Title: Cer 18:0;O3/24:0

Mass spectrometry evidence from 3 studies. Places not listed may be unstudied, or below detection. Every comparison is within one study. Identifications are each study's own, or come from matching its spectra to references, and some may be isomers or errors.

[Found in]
  root (Arabidopsis thaliana)  1 study
  cultured cells (Candida albicans)  1 study
  epidermis (Mus musculus)  1 study

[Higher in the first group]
  Fatp4 knockout vs heterozygous control — ceramide fraction of free lipids from epidermis of newborn mice — 6.4× (n=4)

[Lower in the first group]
  Fatp4 knockout with Fatp1 transgene vs Fatp4 knockout — ceramide fraction of free lipids from epidermis of newborn mice — 8.5× (n=4)